== Polar root exudate metabolites of field-grown meadow foxtail (Alopecurus pratensis) ==

Meadow foxtail, a perennial grass, was grown for about three months in grassland plots in three regions of Germany. Whole plants were then lifted, their roots were washed, and the roots were left to exude into high-purity water for two hours. The exudates were concentrated, derivatized and profiled by untargeted gas chromatography–mass spectrometry.

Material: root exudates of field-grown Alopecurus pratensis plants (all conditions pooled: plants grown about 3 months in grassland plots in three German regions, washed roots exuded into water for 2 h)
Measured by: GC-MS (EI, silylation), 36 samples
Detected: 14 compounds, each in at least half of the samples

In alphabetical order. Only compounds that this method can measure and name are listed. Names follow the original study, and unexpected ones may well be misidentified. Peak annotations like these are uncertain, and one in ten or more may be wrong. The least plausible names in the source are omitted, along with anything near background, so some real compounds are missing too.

Adenine
Adenosine
beta-Alanine
Digalactosylglycerol
FA 18:2
GABA
Gluconic acid
Ornithine or Citrulline
Pinitol
Rhamnose
scyllo-Inositol
Shikimic acid
Syringic acid
Xylitol

Most of the compounds are small polar primary metabolites, including cyclitols, the deoxy sugar rhamnose, gluconic acid and GABA, along with shikimic acid, the phenolic acid syringic acid and linoleic acid (FA 18:2). Exudation took place outside sterile conditions, so compounds released by root-associated microbes cannot be ruled out.